**DGDG 16:0_18:1**

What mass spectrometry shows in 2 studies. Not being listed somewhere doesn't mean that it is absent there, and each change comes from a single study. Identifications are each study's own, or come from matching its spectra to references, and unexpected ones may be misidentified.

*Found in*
- shoot (Arabidopsis thaliana) | 2 studies

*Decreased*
- 100 ng/ml tunicamycin vs 0.01% DMSO mock, ire1a ire1b double mutant — shoots of 14-day-old Arabidopsis thaliana seedlings grown in vitro — 1.6× (n=6)
- ire1a ire1b double mutant vs wild type, both on 100 ng/ml tunicamycin — shoots of 14-day-old Arabidopsis thaliana seedlings grown in vitro — 1.8× (n=6)